**Enterodiol**

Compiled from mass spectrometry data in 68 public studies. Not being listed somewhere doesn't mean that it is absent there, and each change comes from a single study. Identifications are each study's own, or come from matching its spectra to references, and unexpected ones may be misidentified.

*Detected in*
feces (Homo sapiens) — 23 studies
feces (Mus musculus) — 15 studies
colon contents (Mus musculus) — 5 studies
cecal contents (Mus musculus) — 5 studies
rumen fluid (Bos taurus) — 3 studies
cecal contents (Rattus norvegicus) — 3 studies
feces (Rattus norvegicus) — 3 studies
intestinal contents (Mus musculus) — 2 studies
feces (Bos taurus) — 1 study
feces (Felis catus) — 1 study
urine (Homo sapiens) — 1 study
feces (Mus musculus with Romboutsia ilealis) — 1 study
colonic contents (Mus musculus) — 1 study
gut contents (Mus musculus) — 1 study
rumen fluid (Ovis aries) — 1 study
blood serum (Rattus norvegicus) — 1 study
intestinal contents (Rattus norvegicus) — 1 study
cecal content (Sus scrofa) — 1 study

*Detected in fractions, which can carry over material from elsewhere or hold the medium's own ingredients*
urine, extracellular vesicles (Homo sapiens) — 1 study

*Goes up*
feces of C57BL/6J mice; Fu brick tea polysaccharides vs untreated, both with DSS-induced colitis: 4.8× (n=5)

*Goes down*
feces of male Sprague-Dawley rats; ANIT-induced cholestasis vs vehicle control: 2.9× (n=6)
feces of female C57BL/6J mice; antibiotic treatment vs untreated: quantified only in control (n=8)
intestinal contents of male C57BL/6J mice; 24 h fasting vs ad libitum feeding: 3.6× (n=5)